Polar metabolites in mouse MLL-AF9 leukemia cells after cytarabine plus doxorubicin treatment versus vehicle

Mice engrafted with GFP-marked MLL-AF9 acute myeloid leukemia cells were given a 5+3 induction-like regimen or vehicle, and the surviving leukemia cells were then sorted from bone marrow for polar metabolite profiling. The regimen combines cytarabine, a nucleoside analogue that blocks DNA synthesis, with doxorubicin, an anthracycline that poisons topoisomerase II. The cells that remain after chemotherapy are the chemoresistant population thought to seed relapse.

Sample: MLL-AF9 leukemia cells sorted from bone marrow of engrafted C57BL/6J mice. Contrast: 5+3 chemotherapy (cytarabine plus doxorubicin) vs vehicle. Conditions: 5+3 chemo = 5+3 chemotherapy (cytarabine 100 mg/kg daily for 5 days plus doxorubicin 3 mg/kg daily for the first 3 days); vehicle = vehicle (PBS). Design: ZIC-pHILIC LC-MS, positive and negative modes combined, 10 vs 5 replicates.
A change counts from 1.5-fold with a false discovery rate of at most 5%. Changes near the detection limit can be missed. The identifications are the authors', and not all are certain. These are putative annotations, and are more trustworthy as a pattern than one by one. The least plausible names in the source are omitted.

Of 16 compounds tested, 5 were higher and none lower in “5+3 chemo” than in “vehicle”.

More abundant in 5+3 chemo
compound	fold	consistent_replicates
Glutamine	12x	10/10
Glutamic acid	2.9x	10/10
Aspartic acid	2.8x	10/10
Proline	2.3x	10/10
2-Hydroxyglutaric acid	1.8x	10/10

The metabolites that rise significantly are glutamine, glutamate, aspartate and proline, together with 2-hydroxyglutarate. Glutamine shows the largest fold change, partly because it is only weakly detected in cells from vehicle-treated mice. Cells that survive chemotherapy are a selected population, so the differences may reflect which cells persist as well as direct drug effects.